## TG 20:2_32:1

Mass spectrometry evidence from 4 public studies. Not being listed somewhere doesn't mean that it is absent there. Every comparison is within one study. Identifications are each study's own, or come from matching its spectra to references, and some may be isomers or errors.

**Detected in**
blood serum (Homo sapiens)  1 study
blood plasma (Homo sapiens)  1 study
breast cancer cell lines (Homo sapiens)  1 study
EO771 cells (Mus musculus)  1 study

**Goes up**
EDTA blood plasma of adults | 6 months after COVID-19 hospitalization vs healthy controls | 1.7x (n=28)
mouse EO771 breast cancer cells | palmitoleic acid (5 µM, 2 days) vs DMSO | 4.2x (n=3)